Gln-Asp

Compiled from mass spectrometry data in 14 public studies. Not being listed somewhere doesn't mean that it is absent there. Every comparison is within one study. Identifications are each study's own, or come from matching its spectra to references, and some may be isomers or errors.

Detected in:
- feces (Homo sapiens) [2 studies]
- liver (Mus musculus) [2 studies]
- intestinal contents (Acrossocheilus fasciatus) [1 study]
- fruiting body (Auricularia heimuer) [1 study]
- cultured cells (Chlorella) [1 study]
- cultured cells (Chlorella sp.) [1 study]
- hindgut (Cyprinus carpio) [1 study]
- hindgut (Cyprinus carpio with Aeromonas hydrophila) [1 study]
- colon contents (Mus musculus) [1 study]
- colon (Mus musculus) [1 study]
- stomach (Mus musculus) [1 study]
- liver (Rattus norvegicus) [1 study]
- intestinal contents (Siniperca chuatsi) [1 study]